**4-HDoHE**

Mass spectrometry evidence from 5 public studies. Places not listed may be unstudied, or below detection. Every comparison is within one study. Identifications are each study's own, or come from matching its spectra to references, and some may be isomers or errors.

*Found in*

  blood serum (Mus musculus) [1 study]
  colon contents (Mus musculus) [1 study]
  colon (Mus musculus) [1 study]
  bronchoalveolar lavage fluid (Mus musculus) [1 study]
  bronchoalveolar lavage fluid (Mus musculus with Influenza A virus) [1 study]
  brain (Mus musculus) [1 study]
  liver (Mus musculus) [1 study]

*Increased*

  influenza X31 infection (day 7) vs mock [bronchoalveolar lavage fluid of C57BL/6 mice]: 2.7-fold (n=10)
  influenza PR8 infection, 200 PFU (day 3) vs mock [bronchoalveolar lavage fluid of C57BL/6 mice]: 2.7-fold (n=10)
  influenza PR8 infection, 200 PFU (day 7) vs mock [bronchoalveolar lavage fluid of C57BL/6 mice]: 4-fold (n=10)
  influenza PR8 infection (19 days) vs mock (PBS, 19 days) [bronchoalveolar lavage fluid of C57BL/6 mice]: 2.8-fold (n=4)
  influenza PR8 infection (6 days) vs mock (PBS, 19 days) [bronchoalveolar lavage fluid of C57BL/6 mice]: 7.3-fold (n=4)
  influenza PR8 infection (9 days) vs mock (PBS, 19 days) [bronchoalveolar lavage fluid of C57BL/6 mice]: 9.1-fold (n=4)
  influenza PR8 infection (11 days) vs mock (PBS, 19 days) [bronchoalveolar lavage fluid of C57BL/6 mice]: 7-fold (n=4)
  influenza PR8 infection (13 days) vs mock (PBS, 19 days) [bronchoalveolar lavage fluid of C57BL/6 mice]: 3.7-fold (n=3)
  influenza PR8 infection (day 3) vs PBS mock [bronchoalveolar lavage fluid of C57BL/6 mice]: 3.7-fold (n=5)
  influenza PR8 infection (day 6) vs PBS mock [bronchoalveolar lavage fluid of C57BL/6 mice]: 11-fold (n=5)
  influenza PR8 infection (day 9) vs PBS mock [bronchoalveolar lavage fluid of C57BL/6 mice]: 14-fold (n=5)
  influenza PR8 infection (day 11) vs PBS mock (day 11) [bronchoalveolar lavage fluid of C57BL/6 mice]: 4.4-fold (n=5)
  influenza X31 day 5 vs mock (PBS, day 13) [bronchoalveolar lavage fluid of C57BL/6 mice]: 4-fold (n=4)
  influenza X31 day 7 vs mock (PBS, day 13) [bronchoalveolar lavage fluid of C57BL/6 mice]: 3.7-fold (n=4)
  influenza PR8 day 6 vs mock (PBS, day 13) [bronchoalveolar lavage fluid of C57BL/6 mice]: 4.4-fold (n=4)
  influenza PR8 day 9 vs mock (PBS, day 13) [bronchoalveolar lavage fluid of C57BL/6 mice]: 5.2-fold (n=4)
  influenza PR8 day 13 vs mock (PBS), both at day 13 [bronchoalveolar lavage fluid of C57BL/6 mice]: 2-fold (n=4)